## Sulfo jasmonate

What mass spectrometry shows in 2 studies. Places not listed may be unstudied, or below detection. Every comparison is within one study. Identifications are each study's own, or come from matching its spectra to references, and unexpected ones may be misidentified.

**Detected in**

leaf (Arabidopsis thaliana) [1 study]
leaf (Arabidopsis thaliana with Pseudomonas syringae) [1 study]
root (Nicotiana tabacum) [1 study]

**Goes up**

rosette leaves of four-week-old Arabidopsis thaliana plants; P. syringae infection 12 h vs 0 h, Col-0: 3.4-fold (n=6)